## Brain metabolite changes after middle cerebral artery occlusion in rats (positive-ion LC-MS)

Ischemic stroke was induced in rats by blocking the middle cerebral artery with an intraluminal filament, depriving much of the striatum and cortex on one side of blood. These animals are compared with sham-operated rats that had the same surgery without occlusion. Brain extracts were profiled by untargeted LC-MS in positive ion mode.

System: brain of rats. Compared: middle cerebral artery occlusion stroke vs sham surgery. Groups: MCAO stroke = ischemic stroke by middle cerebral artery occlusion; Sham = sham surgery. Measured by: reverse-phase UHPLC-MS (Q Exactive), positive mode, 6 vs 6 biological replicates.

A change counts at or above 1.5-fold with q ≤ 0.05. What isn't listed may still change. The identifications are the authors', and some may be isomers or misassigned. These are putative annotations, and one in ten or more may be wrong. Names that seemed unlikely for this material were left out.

Of 49 compounds compared, 8 were higher and 14 lower in “MCAO stroke” than in “Sham”.

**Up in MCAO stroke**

| Molecule | Factor | Replicates agreeing | q |
| --- | --- | --- | --- |
| Palmitoylethanolamide | 30× | 6/6 | 3e-06 |
| Oleoyl ethanolamide | 29× | 6/6 | 0.002 |
| CAR 16:0 | 12× | 6/6 | 0.006 |
| CAR 4:0 | 11× | 6/6 | 0.002 |
| CAR 18:1 | 11× | 6/6 | 0.007 |
| Kynurenine | 3.9× | 6/6 | 0.02 |
| S-Adenosylhomocysteine | 2.9× | 6/6 | 0.02 |
| Vanylglycol | 1.8× | 6/6 | 0.03 |

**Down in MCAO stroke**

| Molecule | Factor | Replicates agreeing | q |
| --- | --- | --- | --- |
| GMP | 12× | 6/6 | 0.002 |
| SM 18:0;O2/18:1 | 9× | 6/6 | 0.002 |
| Adenosine | 3.9× | 5/6 | 0.02 |
| Nicotinamide | 3.7× | 6/6 | 0.002 |
| Adenine | 3.5× | 5/6 | 0.02 |
| Spermidine | 3.3× | 6/6 | 0.002 |
| N-Acetylaspartylglutamic acid | 2.6× | 6/6 | 0.02 |
| Creatinine | 2.4× | 6/6 | 0.006 |
| PC 18:1_20:4 | 2.3× | 5/6 | 0.03 |
| Cytidine | 2.2× | 6/6 | 0.007 |
| PC 18:1_20:3 | 2.2× | 6/6 | 0.02 |
| Glutathione | 1.9× | 5/6 | 0.03 |
| Ureidopropionic acid | 1.7× | 6/6 | 0.02 |
| Glutamic acid | 1.5× | 6/6 | 0.02 |

The largest increases are in the N-acylethanolamines palmitoylethanolamide and oleoyl ethanolamide and in the acylcarnitines CAR 16:0, 18:1 and 4:0. Both classes are lipid-derived compounds that accumulate in injured brain tissue. The decreases include neuronal compounds such as N-acetylaspartylglutamate and glutamate, together with adenosine, GMP, nicotinamide and sphingomyelin; the brain region sampled is not specified, so the results mix infarcted and spared tissue in unknown proportions.